# Small molecules detected in cultured Prymnesium cells by GC-MS

Prymnesium is a genus of haptophyte algae, some of which form toxic blooms in coastal and brackish waters. Cells from mid-exponential cultures were harvested by centrifugation, freeze-dried, extracted in methanol and analysed by gas chromatography-mass spectrometry of trimethylsilyl derivatives. The data were used to describe the compounds phytoplankton may provide to surrounding microbes.

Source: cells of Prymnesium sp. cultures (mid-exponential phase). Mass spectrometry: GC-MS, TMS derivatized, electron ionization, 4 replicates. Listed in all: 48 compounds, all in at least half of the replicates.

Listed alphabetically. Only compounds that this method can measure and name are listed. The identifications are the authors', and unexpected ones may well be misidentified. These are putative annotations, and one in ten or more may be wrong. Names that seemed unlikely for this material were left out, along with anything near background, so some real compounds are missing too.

- 2-Keto-gluconic acid
- Adenosine
- Alanine
- Arabinose
- Arabitol
- Arachidic acid
- Capric acid
- Citric acid
- Erythronic acid
- FA 16:1
- Fructose
- Fumaric acid
- Galactinol
- Galactonic acid
- Galactose
- Galactosylglycerol
- Gentiobiose
- Gluconic acid
- Gluconolactone
- Glucose
- Glutaric acid
- Glyceric acid
- Glycolic acid
- Gulonic acid
- Heptadecanoic acid
- Heptanoic acid
- Lactic acid
- Leucine
- Linoleic acid
- Malic acid
- Mannose
- MG 16:0
- Myristic acid
- Nicotinamide
- Nicotinic acid
- Nonanoic acid
- Palmitic acid
- Pentadecanoic acid
- Phenylalanine
- Phosphate
- Phytol
- Ribonic acid
- Ribose
- Stearic acid
- Succinic acid
- Threonic acid
- Tocopherol
- Urea

The profile includes galactinol and galactosylglycerol, related to galactose metabolism and chloroplast galactolipids, along with glucose, gentiobiose and citric acid cycle intermediates. Phytol and tocopherol reflect the photosynthetic machinery. Identifications are putative spectral-library matches.